# Cer 37:1;O2

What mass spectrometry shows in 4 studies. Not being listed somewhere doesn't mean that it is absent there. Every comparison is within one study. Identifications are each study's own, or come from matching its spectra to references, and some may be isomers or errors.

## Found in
  whole organism (Caenorhabditis elegans) — 1 study
  breast milk (Homo sapiens) — 1 study
  blood plasma (Homo sapiens) — 1 study
  esophageal squamous cell carcinoma cells (Homo sapiens) — 1 study